Title: Free fatty acids, nucleosides and nucleotides in sedentary mouse heart (negative-mode reverse-phase LC-MS)

Hearts from sedentary control mice, the comparison group in a study of swimming-induced physiological cardiac hypertrophy, were ground frozen and extracted with acetonitrile, methanol and water. Extracts were separated on a phenyl-hexyl reverse-phase column and analysed by high-resolution mass spectrometry in negative ion mode. The panel covers a selected set of free fatty acids, nucleosides, nucleotides and a few other small metabolites.

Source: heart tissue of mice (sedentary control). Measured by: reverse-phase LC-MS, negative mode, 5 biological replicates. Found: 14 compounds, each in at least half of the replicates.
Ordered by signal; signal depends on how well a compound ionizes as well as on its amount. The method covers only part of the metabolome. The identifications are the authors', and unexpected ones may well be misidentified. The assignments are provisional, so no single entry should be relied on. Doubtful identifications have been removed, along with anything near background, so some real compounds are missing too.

Docosahexaenoic acid
FA 20:4
Uridine
Osbond acid
AMP
N-Acetylaspartic acid
FA 22:4
Dihomo-gamma-linolenic acid
Myristic acid
Thymidine
GMP
4-Pyridoxic acid
5-Hydroxytryptophan
Lauric acid

Long-chain polyunsaturated fatty acids lead the list, with docosahexaenoic acid far above the others, consistent with the DHA-rich membranes of cardiac muscle. Uridine and AMP are the most prominent non-lipid metabolites. Signal in negative-mode electrospray depends strongly on how well each compound ionizes, so the order reflects detectability as much as amount.